== Bilirubin ==

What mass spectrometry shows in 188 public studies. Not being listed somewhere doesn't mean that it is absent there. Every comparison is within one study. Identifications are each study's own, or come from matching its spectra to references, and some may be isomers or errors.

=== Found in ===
  blood plasma (Homo sapiens): 36 studies
  blood serum (Homo sapiens): 32 studies
  blood serum (Mus musculus): 16 studies
  feces (Homo sapiens): 15 studies
  feces (Mus musculus): 15 studies
  cecal contents (Mus musculus): 7 studies
  liver (Mus musculus): 7 studies
  blood serum (Rattus norvegicus): 6 studies
  colon contents (Mus musculus): 5 studies
  blood plasma (Bos taurus): 4 studies
  blood plasma (Mus musculus): 4 studies
  brain (Mus musculus): 3 studies
  blood serum (Sus scrofa): 3 studies
  breast milk (Homo sapiens): 2 studies
  placenta (Mus musculus): 2 studies
  intestinal contents (Mus musculus): 2 studies
  feces (Rattus norvegicus): 2 studies
  blood plasma (Rattus norvegicus): 2 studies
  liver (Aquarana catesbeiana): 1 study
  feces (Bos taurus): 1 study
  rectal contents (Capra hircus): 1 study
  blood serum (Capra hircus): 1 study
  uterus (Capra hircus): 1 study
  intestinal contents (Cyprinus carpio): 1 study
  feces (Felis catus): 1 study
  subcutaneous adipose tissue (Gallus gallus domesticus): 1 study
  myometrium (Homo sapiens): 1 study
  colorectal tumor (Homo sapiens): 1 study
  diabetic foot ulcer (Homo sapiens with Staphylococcus aureus): 1 study
  platelets (Homo sapiens): 1 study
  kidney (Homo sapiens): 1 study
  PC-3M cells (Homo sapiens): 1 study
  skin (Homo sapiens): 1 study
  patient-derived xenograft tumor (Homo sapiens with Mus musculus): 1 study
  breast tumor (Homo sapiens): 1 study
  meconium (Homo sapiens): 1 study
  blood plasma (Homo sapiens with Trypanosoma brucei): 1 study
  uterine fluid (Homo sapiens): 1 study
  MCF-7 cells (Homo sapiens): 1 study
  MDA-MB-231 cells (Homo sapiens): 1 study
  pancreas (Homo sapiens): 1 study
  feces (Manis javanica with Manis pentadactyla): 1 study
  duodenal contents (Mus musculus): 1 study
  jejunal contents (Mus musculus): 1 study
  ileal contents (Mus musculus): 1 study
  femur (Mus musculus): 1 study
  colon (Mus musculus): 1 study
  jejunum (Mus musculus): 1 study
  gastrocnemius muscle (Mus musculus): 1 study
  lung (Mus musculus): 1 study
  gut contents (Mus musculus): 1 study
  intestinal contents (Mus musculus with Escherichia coli): 1 study
  embryonic stem cells (Mus musculus): 1 study
  fetal serum (Mus musculus): 1 study
  embryonic fibroblasts (Mus musculus): 1 study
  liver (Oncorhynchus mykiss): 1 study
  abdominal aorta (Oryctolagus cuniculus): 1 study
  blood plasma (Ovis aries): 1 study
  blood serum (Ovis aries): 1 study
  feces (Panthera tigris altaica): 1 study
  cecal content (Rattus norvegicus): 1 study
  kidney (Rattus norvegicus): 1 study
  intestinal contents (Rattus norvegicus): 1 study
  liver (Rattus norvegicus): 1 study
  blood plasma (Sus scrofa): 1 study
  feces (Sus scrofa): 1 study
  jejunal contents (Sus scrofa): 1 study

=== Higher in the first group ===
  day of calving vs 21 days prepartum, in blood plasma of multiparous Holstein dairy cows: 24x (n=22)
  fatal vs asymptomatic COVID-19, in serum of adult COVID-19 patients without major comorbidities: 2.8x (n=16)
  liver cirrhosis vs healthy, in human blood serum: 1.6x (n=26)
  vancomycin vs none, both with DHA, in colonic contents of mice: 6.2x (n=6)
  Pkm2 knockout (4-hydroxytamoxifen-induced Cre-ER) vs wild type, in immortalized mouse embryonic fibroblasts (Pkm2 floxed, Cre-ER): 1.8x (n=4)
  podophyllotoxin vs control, in colonic feces of Sprague-Dawley rats: 3x (n=7)
  subarachnoid hemorrhage vs sham (24 h), in colon feces of adult male C57BL/6J mice: 5.7x (n=7)
  ccRCC tumour vs adjacent normal kidney, in surgically resected human kidney tissue from clear cell renal cell carcinoma patients: 20x (n=11)
  cigarette smoke vs filtered air, 6 months, in lung of female ApoE-/- mice: 3.2x (n=9)
  KMT9α siRNA knockdown vs control siRNA (72 h), in human PC-3M prostate cancer cells: 2.2x (n=6)

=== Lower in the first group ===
  treatment-non-responsive rheumatoid arthritis vs healthy, in blood plasma of adults: 2.1x (n=10)
  co-housed with pet store mice (4 weeks) vs specific pathogen-free, BALB/c, in blood serum of BALB/c mice: 1.6x (n=6)
  high-fat diet vs control diet, both wild type, in blood serum of 24-week-old FVB mice: 1.7x (n=6)
  high-fat diet vs control diet, both Hi-MYC, in blood serum of 24-week-old FVB mice: 1.9x (n=6)
  antibiotic treatment vs none, both PRV-infected (2 dpi), in feces of mice: 3.8x (n=4)
  alimentary small cell lymphoma vs healthy, in feces of pet cats: 3.1x (n=11)
  antibiotic treatment vs untreated, in feces of female C57BL/6J mice: 2.1x (n=8)
  embryonic day 19.5 vs 15.5, in liver of mouse embryos in late gestation: 4.2x (n=6)
  high-fat high-sucrose diet vs low-fat low-sucrose diet, in liver of C57BL/6 mice: 1.6x (n=8)
  smoking cessation after 3 months vs continued cigarette smoke, 6 months, in lung of female ApoE-/- mice: 1.9x (n=9)
  acute wound edge day 1 vs unwounded skin, in skin biopsies from the lower leg of older human adults: quantified only in unwounded skin (n=13)
  acute wound edge day 7 vs unwounded skin, in skin biopsies from the lower leg of older human adults: quantified only in unwounded skin (n=13)